Title: Polar metabolites in a virulent amphotericin B-resistant Leishmania mexicana line with reduced C24-methyltransferase versus parental promastigotes

Amphotericin B is an antileishmanial drug that binds ergosterol in parasite membranes. This L. mexicana M379 line was selected in culture for resistance and has greatly reduced sterol C24-methyltransferase expression, so it almost entirely lacks the parent's main C24-methylated sterol, yet it stays infectious. Promastigotes grown three days without drug were compared with the parental line by HILIC LC-MS in positive ion mode.

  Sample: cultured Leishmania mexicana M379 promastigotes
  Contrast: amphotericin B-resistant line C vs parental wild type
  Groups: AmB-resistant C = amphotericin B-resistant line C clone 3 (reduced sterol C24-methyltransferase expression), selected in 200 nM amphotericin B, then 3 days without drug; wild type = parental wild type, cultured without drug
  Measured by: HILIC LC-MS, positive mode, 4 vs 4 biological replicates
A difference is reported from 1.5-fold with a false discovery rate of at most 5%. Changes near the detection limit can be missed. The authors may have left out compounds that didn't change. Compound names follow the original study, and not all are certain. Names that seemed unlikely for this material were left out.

Of 15 compounds tested, 2 were higher and none lower in “AmB-resistant C” than in “wild type”.

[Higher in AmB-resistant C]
Name,Factor,Consistent replicates
Trypanothione,6.5-fold,4/4
N-Acetylputrescine,1.8-fold,4/4

Reduced trypanothione, the trypanosomatid thiol built from glutathione and spermidine, is higher in the resistant line, and so is N-acetylputrescine, a putrescine derivative. The resistant line is a selected clone with a long culture history, unlike the parental line.